Title: Metabolites detected in plasma of healthy and breast cancer xenograft-bearing nude mice on control or ketogenic diet (HILIC, negative ion mode)

Blood plasma was taken by heart puncture from female CD-1 nude mice. Some were healthy, and others carried subcutaneous MDA-MB-468 human breast cancer xenografts and received oral low-dose (metronomic) cyclophosphamide, an alkylating chemotherapy drug. Within each set, mice ate either a control diet or an 8:1 ketogenic diet of long- and medium-chain triglycerides. Plasma extracts were analysed by hydrophilic interaction chromatography with negative-mode mass spectrometry, and the names listed are those reported across all samples together.

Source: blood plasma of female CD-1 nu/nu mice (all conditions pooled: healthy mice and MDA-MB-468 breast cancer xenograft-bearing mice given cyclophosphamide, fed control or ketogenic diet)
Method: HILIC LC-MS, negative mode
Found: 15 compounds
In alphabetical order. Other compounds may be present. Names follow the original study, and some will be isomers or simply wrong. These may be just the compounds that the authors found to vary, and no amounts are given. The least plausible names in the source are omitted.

4-Hydroxyphenyllactic acid; Adipic acid; Asparagine; Citrulline; Dihydrouridine; Glutamine; Methionine; N-Acetylglutamine; N-Acetylhistidine.
N-Acetyltaurine; N5-Acetylornithine; Serine; Suberic acid; Threonine; Uric acid.

The named compounds are mainly polar amino acids and N-acetylated compounds (N-acetylglutamine, N-acetylhistidine, N5-acetylornithine, N-acetyltaurine), together with citrulline, uric acid, the modified nucleoside dihydrouridine and the dicarboxylic acids adipic and suberic acid. The study reserves the word metabolite for signals matched to reference standards by retention time and fragment spectra. The list carries no amounts, so it shows what was identified, not how abundant each compound is.